Metabolite changes in procyclic Trypanosoma brucei four days after RBP6 induction

Procyclic Trypanosoma brucei 29.13 cells with tetracycline-inducible RBP6 were grown without glucose and compared four days after induction with uninduced cells. RBP6 is an RNA-binding protein whose overexpression drives procyclic cells in culture towards metacyclic-like forms, mimicking development in the tsetse fly. In glucose-free medium these parasites rely on mitochondrial metabolism of amino acids such as proline. Whole-cell extracts were analysed by HILIC LC-MS.

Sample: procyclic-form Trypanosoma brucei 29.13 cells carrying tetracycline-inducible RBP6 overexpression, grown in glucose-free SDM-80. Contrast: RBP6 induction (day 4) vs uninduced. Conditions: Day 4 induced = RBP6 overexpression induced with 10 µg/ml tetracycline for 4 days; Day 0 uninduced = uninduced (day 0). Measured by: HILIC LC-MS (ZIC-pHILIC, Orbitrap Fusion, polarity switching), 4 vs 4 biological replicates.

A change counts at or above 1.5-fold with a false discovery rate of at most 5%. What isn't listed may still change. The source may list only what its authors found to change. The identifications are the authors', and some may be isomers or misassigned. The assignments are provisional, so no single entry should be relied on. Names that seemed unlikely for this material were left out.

Of 33 compounds compared, 8 were higher and 1 lower in “Day 4 induced” than in “Day 0 uninduced”.

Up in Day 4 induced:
compound	factor
Tryptophan	7.2×
Thiamine monophosphate	5.2×
Thiamine	4.1×
Hypoxanthine	3.8×
Adenine	3×
Thiamine pyrophosphate	2.8×
Malic acid	2.3×
NADH	2.2×

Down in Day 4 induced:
metabolite	factor
CMP	3.4×

Tryptophan shows the largest rise, and thiamine together with thiamine mono- and diphosphate all increase, along with the purine bases hypoxanthine and adenine. Malate and NADH are also higher, whereas CMP is lower.